Cer 14:1;O2/18:0

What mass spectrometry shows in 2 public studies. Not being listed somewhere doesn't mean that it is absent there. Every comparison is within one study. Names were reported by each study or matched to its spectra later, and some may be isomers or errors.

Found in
* embryo (Anopheles gambiae) — 1 study
* whole adult fly (Drosophila melanogaster) — 1 study

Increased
* 22-24 h vs 4-6 h after laying, dsGFP control embryos, in embryos laid by blood-fed Anopheles gambiae females: 11-fold (n=3)
* 36-38 h vs 4-6 h after laying, dsGFP control embryos, in embryos laid by blood-fed Anopheles gambiae females: 6-fold (n=3)

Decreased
* maternal AgTL2 knockdown vs dsGFP control, embryos at 22-24 h after laying, in embryos laid by blood-fed Anopheles gambiae females: 2.4-fold (n=3)